SM 37:1;O2

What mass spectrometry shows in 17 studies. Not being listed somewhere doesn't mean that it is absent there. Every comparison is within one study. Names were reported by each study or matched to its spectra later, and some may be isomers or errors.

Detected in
• blood plasma (Homo sapiens) [4 studies]
• whole organism (Caenorhabditis elegans) [2 studies]
• blood serum (Mus musculus) [2 studies]
• heart (Mus musculus) [2 studies]
• N/TERT-1 cells (Homo sapiens) [1 study]
• breast milk (Homo sapiens) [1 study]
• feces (Homo sapiens) [1 study]
• blood serum (Homo sapiens) [1 study]
• epididymal white adipose tissue (Mus musculus) [1 study]
• liver (Mus musculus) [1 study]
• skeletal muscle (Mus musculus) [1 study]
• visceral white adipose tissue (Mus musculus) [1 study]
• embryonic stem cells (Mus musculus) [1 study]
• blood serum (Rattus norvegicus) [1 study]
• heart (Sus scrofa) [1 study]

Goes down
• high-fat diet vs standard diet, wild type, in skeletal muscle of adult male C57BL/6J mice: 1.7x (n=5)
• high-fat diet vs standard diet, NQO1 transgenic, in skeletal muscle of adult male C57BL/6J mice: 2.1x (n=5)
• high-fat diet vs standard diet, wild type, in visceral white adipose tissue of adult male C57BL/6J mice: 2x (n=5)
• high-fat diet vs standard diet, NQO1 transgenic, in visceral white adipose tissue of adult male C57BL/6J mice: 1.8x (n=5)